# Nornicotine

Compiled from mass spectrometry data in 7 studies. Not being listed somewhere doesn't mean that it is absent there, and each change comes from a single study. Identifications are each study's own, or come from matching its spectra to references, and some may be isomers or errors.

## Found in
  leaf (Nicotiana tabacum): 2 studies
  bronchial epithelial lining fluid (Homo sapiens): 1 study
  nasal lavage fluid (Homo sapiens): 1 study
  sputum (Homo sapiens): 1 study
  leaf (Nicotiana benthamiana): 1 study
  leaf (Nicotiana tabacum with Bacillus velezensis): 1 study
  root (Nicotiana tabacum): 1 study

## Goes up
  urine of Sprague-Dawley rats; cigarette smoke exposure vs none, 2 weeks: 4.3x (n=10)
  urine of Sprague-Dawley rats; cigarette smoke exposure vs none, 4 weeks: 8.8x (n=10)
  urine of Sprague-Dawley rats; cigarette smoke exposure vs none, 6 weeks: 2.9x (n=10)
  urine of Sprague-Dawley rats; cigarette smoke exposure vs none, 9 weeks: 29x (n=10)